## Small polar metabolites in fasting human blood plasma, positive-ion HILIC LC-MS

Plasma was obtained by gentle centrifugation of heparinised venous blood, collected at 9:00 from adult volunteers after an overnight fast. It was extracted in cold methanol and analysed by hydrophilic-interaction LC-MS in positive-ion mode.

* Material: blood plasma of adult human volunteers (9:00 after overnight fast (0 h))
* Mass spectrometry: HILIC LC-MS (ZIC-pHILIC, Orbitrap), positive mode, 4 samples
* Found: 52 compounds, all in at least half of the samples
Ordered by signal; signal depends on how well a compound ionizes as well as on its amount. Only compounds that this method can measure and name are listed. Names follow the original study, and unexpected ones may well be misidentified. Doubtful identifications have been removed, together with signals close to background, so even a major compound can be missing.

Carnitine; Phenylalanine; Betaine; Tryptophan; Arginine; CAR 2:0; Creatine; Histidine; Citrulline; Tyrosine; CAR 10:0; Stachydrine; Glycerophosphocholine; Caffeine; Hypaphorine; 3-Methylhistidine; Glucosamine; CAR 3:0; CAR 4:0; CAR 8:0; CAR 5:0; Trimethyllysine; CAR 12:0; Adenosine; Methyllysine; Hippuric acid; 1-Methyladenosine.
3-Carboxypropyl trimethylammonium; Kynurenine; Dimethyllysine; CDP-choline; CAR 6:0; Pantothenic acid; Adenine; N-Acetylcarnosine; Cytidine; N-Acetylarginine; Phosphocreatine; Dimethylguanosine; 4-Guanidinobutanoic acid; N6-Acetyllysine; N-Acetylornithine; N2-Acetyllysine; N-Acetylglutamic acid; N-Acetylleucine; CDP-ethanolamine; CAR 14:0: seen in 2 of 4; 1-Methylguanosine; CTP; Argininosuccinic acid; 4-Aminobenzoic acid: seen in 3 of 4; Carnosine: seen in 3 of 4.

Carnitine leads the list, followed by phenylalanine, betaine, tryptophan, arginine and acetylcarnitine (CAR 2:0), the chief circulating acylcarnitine.